# GlcCer 18:1;O2/18:0

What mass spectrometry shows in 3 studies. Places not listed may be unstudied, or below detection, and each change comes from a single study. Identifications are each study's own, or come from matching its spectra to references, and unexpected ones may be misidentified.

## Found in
- blood plasma (Homo sapiens) — 1 study
- blood serum (Homo sapiens) — 1 study
- epidermis (Mus musculus) — 1 study